## TG 16:0_16:0_17:0

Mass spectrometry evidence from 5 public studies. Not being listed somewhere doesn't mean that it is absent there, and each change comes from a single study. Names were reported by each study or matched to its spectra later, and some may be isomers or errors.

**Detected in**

- kidney marrow (Danio rerio)	1 study
- tear fluid (Homo sapiens)	1 study
- milk (Mus musculus)	1 study
- liver (Mus musculus)	1 study
- abdominal subcutaneous adipose tissue (Sus scrofa)	1 study
- perivascular adipose tissue (Sus scrofa)	1 study
- bone marrow adipose tissue (Sus scrofa)	1 study
- mesenteric adipose tissue (Sus scrofa)	1 study
- epicardial adipose tissue (Sus scrofa)	1 study
- omental adipose tissue (Sus scrofa)	1 study
- subcutaneous adipose tissue (Sus scrofa)	1 study
- intermuscular adipose tissue (Sus scrofa)	1 study
- mammary adipose tissue (Sus scrofa)	1 study
- pericardial adipose tissue (Sus scrofa)	1 study
- perirenal adipose tissue (Sus scrofa)	1 study
- retroperitoneal adipose tissue (Sus scrofa)	1 study
- spleen-associated adipose tissue (Sus scrofa)	1 study

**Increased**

- methionine-choline deficient diet vs control diet — liver of mice — 2.1× (n=6)

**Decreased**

- APOE/LDLR double knockout vs wild type — mammary adipose tissue of 11-month-old female Wuzhishan pigs — 4.6× (n=3)
- dry eye disease vs healthy — human tear fluid collected on Schirmer strips — 2.1× (n=3)